## Fecal bile acids in Sprague-Dawley rats fed a high-fat or standard diet

Seven-week-old male Sprague-Dawley rats, after one week of acclimatization, were fed a diet with 40% of energy from fat or a standard diet with 10% of energy from fat for 18 weeks. Colonic contents were then collected and bile acids were quantified against reference standards by targeted LC-MS/MS. In rodents the liver converts chenodeoxycholic acid into the muricholic acids, which are major primary bile acids in rats and are mostly secreted conjugated to taurine. Gut bacteria deconjugate bile acids and modify them further, for example by epimerization, into secondary forms.

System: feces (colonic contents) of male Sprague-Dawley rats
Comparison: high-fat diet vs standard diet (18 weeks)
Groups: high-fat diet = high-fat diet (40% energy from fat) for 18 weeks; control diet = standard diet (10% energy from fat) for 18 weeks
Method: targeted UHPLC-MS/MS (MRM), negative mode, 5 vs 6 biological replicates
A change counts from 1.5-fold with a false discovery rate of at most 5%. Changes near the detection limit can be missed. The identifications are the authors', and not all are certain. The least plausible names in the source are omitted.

Of 34 compounds compared, 6 were higher and none lower in “high-fat diet” than in “control diet”.

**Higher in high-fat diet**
compound	fold change
beta-Muricholic acid	39-fold
alpha-Muricholic acid	23-fold
Norcholic acid	14-fold
Isoursodeoxycholic acid	12-fold
Tauro-beta-muricholic acid	11-fold
Tauroursodeoxycholic acid	4.3-fold

The largest increases are in the free alpha- and beta-muricholic acids, the rodent primary bile acids, with tauro-beta-muricholic acid also higher. The ursodeoxycholic-acid family (isoursodeoxycholic and tauroursodeoxycholic acid) and norcholic acid rise as well. This pattern fits greater excretion of primary bile acids under a high-fat diet.